Metabolites detected in vehicle-treated human Hep-G2 cells (reversed-phase, positive mode)

Hep-G2 human hepatoblastoma cells were grown in RPMI 1640 with fetal bovine serum and then exposed for 2 h to 0.5% DMSO, the vehicle used for the test compounds. The cells were washed, quenched and extracted with methanol. Metabolites were annotated by spectral library matching after reversed-phase LC-MS in positive ion mode.

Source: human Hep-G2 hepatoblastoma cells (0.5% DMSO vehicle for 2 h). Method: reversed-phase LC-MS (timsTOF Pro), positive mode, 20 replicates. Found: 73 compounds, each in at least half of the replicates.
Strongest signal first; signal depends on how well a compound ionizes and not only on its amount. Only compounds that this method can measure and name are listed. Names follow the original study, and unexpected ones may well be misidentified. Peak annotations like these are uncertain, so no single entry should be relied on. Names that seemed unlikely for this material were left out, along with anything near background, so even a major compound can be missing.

Rank	Name	Detected in
1	Glutathione disulfide	20/20
2	LPC 16:0	20/20
3	AMP	20/20
4	Pantothenic acid	20/20
5	LPE 18:1	20/20
6	LPC 18:1	20/20
7	Glutathione	19/20
8	LPE 18:0	20/20
9	Phosphocholine	20/20
10	LPE 16:0	20/20
11	GMP	20/20
12	N1-Acetylspermidine	20/20
13	NAD+	20/20
14	MG 18:1	20/20
15	LPE 16:1	20/20
16	Sphingosine	20/20
17	CAR 4:0	20/20
18	LPC 14:0	20/20
19	Phe-Glu	20/20
20	N1-Acetylspermine	20/20
21	Cysteine-glutathione disulfide	20/20
22	Phe-Ser	20/20
23	Carnitine	20/20
24	Sphinganine	20/20
25	Ser-Tyr	20/20
26	CAR 18:1	20/20
27	Ser-Leu	20/20
28	Met-Glu	20/20
29	Thr-Phe	20/20
30	Arginine	20/20
31	gamma-Glu-Leu	20/20
32	gamma-Glu-Glu	20/20
33	Glycerophosphocholine	20/20
34	Ser-Phe	20/20
35	CAR 16:0	20/20
36	LPC 18:2	20/20
37	Leu-Glu	20/20
38	Tyr-Leu	20/20
39	Leu-Ile	20/20
40	Phe-Val	20/20
41	UMP	20/20
42	Thr-Ile	20/20
43	CAR 2:0	20/20
44	CAR 6:0	20/20
45	Ile-Leu	20/20
46	Val-Ile	20/20
47	Phe-Phe	20/20
48	LPC 15:0	20/20
49	Hydroxyindoleacetic acid	16/20
50	FAD	20/20
51	S-Adenosylmethionine	20/20
52	Gln-Ile	20/20
53	Thr-Tyr	20/20
54	FA 16:1	10/20
55	Glu-Phe	20/20
56	CAR 3:0	19/20
57	Phe-Thr	20/20
58	Glu-Tyr	20/20
59	Phe-Asp	20/20
60	Val-Tyr	20/20
61	Trp-Leu	17/20
62	Leu-Tyr	20/20
63	Phe-Ala	20/20
64	Ser-Trp	17/20
65	Ala-Phe	20/20
66	UDP	20/20
67	2-Methylbutyrylcarnitine	20/20
68	1-Methyladenosine	16/20
69	UDP-N-acetylglucosamine	20/20
70	N1,N12-Diacetylspermine	20/20
71	CAR 14:0	16/20
72	Cer 18:1;O2/14:0	15/20
73	NADP+	15/20

Lysophospholipids (LPC and LPE species), nucleotides and glutathione dominate the list, alongside many short peptides and acylcarnitines. Glutathione disulfide ranks above reduced glutathione, which can partly reflect oxidation during sample handling.